## Bile acid composition of liver from high-fat-diet hyperlipidemic rats

Male Sprague-Dawley rats were made hyperlipidemic with a 40% high-fat diet. They stayed on that diet for a further 13 weeks with a daily gavage of carboxymethylcellulose vehicle. Liver bile acids were then quantified by targeted liquid chromatography–high-resolution mass spectrometry. In rodents the liver makes cholic and chenodeoxycholic acids plus the 6-hydroxylated muricholic acids, and conjugates them mainly with taurine before secretion into bile.

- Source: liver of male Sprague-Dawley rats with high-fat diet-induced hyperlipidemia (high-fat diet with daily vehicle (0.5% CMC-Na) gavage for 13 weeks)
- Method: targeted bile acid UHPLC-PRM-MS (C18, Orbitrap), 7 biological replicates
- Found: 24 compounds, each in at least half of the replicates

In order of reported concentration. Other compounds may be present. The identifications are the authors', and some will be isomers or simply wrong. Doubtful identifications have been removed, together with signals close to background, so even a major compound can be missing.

Taurocholic acid; Tauro-beta-muricholic acid; Taurochenodeoxycholic acid; Tauro-alpha-muricholic acid; Glycocholic acid; Tauroursodeoxycholic acid; Glycochenodeoxycholic acid; Glycodeoxycholic acid; Taurodeoxycholic acid; Glycoursodeoxycholic acid; beta-Muricholic acid; Taurohyodeoxycholic acid; Cholic acid.
Sulfolithocholylglycine; alpha-Muricholic acid; Tauro-omega-muricholic acid; Taurohyocholic acid; Taurolithocholic acid; omega-Muricholic acid; Isodeoxycholic acid; Glycohyocholic acid; Glycolithocholic acid; Glycohyodeoxycholic acid; Hyodeoxycholic acid.

Taurocholic acid and tauro-beta-muricholic acid lead the list, followed by taurochenodeoxycholic and tauro-alpha-muricholic acids. This fits the taurine-dominated conjugation and abundant muricholates of rat bile. Hyodeoxycholic acid and the glycine conjugates of hyocholic, lithocholic and hyodeoxycholic acid sit at the very bottom.